== Untargeted metabolites in serum from healthy adults (negative-ion HILIC LC-MS) ==

Blood serum from healthy adult volunteers was profiled by untargeted liquid chromatography–mass spectrometry in negative electrospray mode, with compounds identified against a library of authentic standards. These volunteers were the control group in a study comparing circulating molecules across chronic hepatitis B, liver cirrhosis and hepatocellular carcinoma. Negative mode favours acidic molecules such as free fatty acids, organic acids, sulfated conjugates and anionic phospholipids.

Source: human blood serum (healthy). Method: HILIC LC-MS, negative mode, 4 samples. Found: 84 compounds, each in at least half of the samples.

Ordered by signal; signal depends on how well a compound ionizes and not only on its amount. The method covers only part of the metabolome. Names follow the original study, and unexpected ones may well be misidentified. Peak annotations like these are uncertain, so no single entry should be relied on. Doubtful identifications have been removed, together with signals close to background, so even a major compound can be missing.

  Linoleic acid
  Palmitic acid
  Ketoleucine
  Stearic acid
  Dehydroepiandrosterone sulfate
  Indoxyl sulfate
  Taurine
  Pyroglutamic acid
  PE P-16:0/20:4
  Myristic acid
  Leucine
  gamma-Linolenic acid
  Glutamine
  Palmitoleic acid
  PE P-16:0/22:6
  Phenylalanine
  3-Methyl-2-oxobutanoic acid
  Docosahexaenoic acid
  PI 36:4
  Uridine
  Cholesterol sulfate
  CMPF
  Pyruvic acid
  Lauric acid
  Proline
  Capric acid
  PI 38:5
  Theophylline
  Hippuric acid
  13-HODE
  PE 16:0_20:4
  LPE 18:2
  Tryptophan
  SM 34:1;O2
  Glutamic acid
  Pentadecanoic acid
  Glucose
  Uric acid
  Deoxycholic acid
  Heptadecanoic acid
  1,5-Anhydroglucitol
  LPE 16:0
  alpha-Tocopherol
  2-Hydroxybutyric acid
  PE 16:0_18:2
  Xanthine
  Hydrocinnamic acid
  Pseudouridine
  EPA
  Indole-3-propionic acid
  Phenylacetylglutamine
  Pregnenolone sulfate
  PI 38:6
  PC 34:3
  PE 16:0_18:1
  myo-Inositol
  SM 42:3;O2
  Serine
  3-Hydroxybutyric acid
  1-Methylxanthine
  Asparagine
  Citrulline
  Acetaminophen sulfate
  Taurochenodeoxycholic acid
  Threonic acid
  Glycocholic acid
  LPI 18:0
  Hydroxyphenyllactic acid
  SM 32:1;O2
  Methionine
  Succinic acid
  Androsterone glucuronide
  SM 41:2;O2
  Glyceric acid
  Aspartic acid
  Glycerol 3-phosphate
  Pantothenic acid
  Glucuronic acid
  Inosine
  Leu-Ile
  7-Methyluric acid
  Citric acid
  Glycerophosphoethanolamine
  Azelaic acid

Free long-chain fatty acids lead the list, with linoleic and palmitic acids the strongest signals, followed by the branched-chain keto acid ketoleucine, stearic acid, dehydroepiandrosterone sulfate and the gut-microbe-derived indoxyl sulfate. Several compounds, including theophylline, acetaminophen sulfate and hippuric acid, reflect diet, medication or microbial metabolism, not human biosynthesis. Signal intensity in untargeted mass spectrometry depends heavily on how well each compound ionizes, so ranks compare poorly across chemical classes.